**Metabolites in feces of healthy adults, negative-ion LC-MS**

Stool from healthy adult volunteers, who served as controls in a hospital study of gut microbes and metabolites in sepsis, was extracted with cold methanol. The extract was profiled by reverse-phase UHPLC with high-resolution tandem mass spectrometry in negative ion mode, which favours acids such as bile acids, fatty acids and organic acids. Feces contain a mix of undigested diet, host secretions such as bile, and products of the gut bacteria.

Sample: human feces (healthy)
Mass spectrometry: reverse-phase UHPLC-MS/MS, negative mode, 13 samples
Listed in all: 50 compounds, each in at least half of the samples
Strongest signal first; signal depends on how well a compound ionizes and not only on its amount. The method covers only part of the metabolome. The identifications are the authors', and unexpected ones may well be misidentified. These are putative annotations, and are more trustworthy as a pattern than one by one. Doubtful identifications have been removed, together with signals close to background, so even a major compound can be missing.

Pentadecanoic acid
Glycocholic acid
Tryptophan
Phenylalanine
Chenodeoxycholic acid
Urocanic acid
Histidine
Malic acid
Citric acid
Quinic acid
4-Pyridoxic acid
Gluconic acid
Citramalic acid
Ornithine
Citrulline
Dimethylglycine
3-Hydroxybutyric acid
Glutaric acid
Mannose
N-Acetylornithine
N-Acetylglutamic acid
13-HODE
Glutamine
Uridine
Lignoceric acid
Arginine
Gly-Leu
9,10-DiHOME
Lysine
Xylose
Methionine sulfoxide
Pyroglutamic acid
3-Methyl-2-oxobutanoic acid
Malonic acid
Lithocholic acid
Behenic acid
5-Hydroxyindoleacetic acid
Allantoin
Enterodiol
Ursodeoxycholic acid
N-Acetylglutamine
Phenylpyruvic acid
Xanthosine
Nicotinamide
Deoxyguanosine
Myristic acid
Phenylacetylglycine
Dodecanedioic acid
Hexadecanedioic acid
Arachidic acid

Bile acids are prominent, both glycine-conjugated cholic acid and the unconjugated chenodeoxycholic, lithocholic and ursodeoxycholic acids, alongside the odd-chain fatty acid pentadecanoic acid, aromatic amino acids and the organic acids malic and citric acid. Plant-derived compounds such as quinic acid and the lignan metabolite enterodiol are also detected. Signal intensity depends on how well each compound ionizes, so the order between different compounds is only a rough guide to their amounts.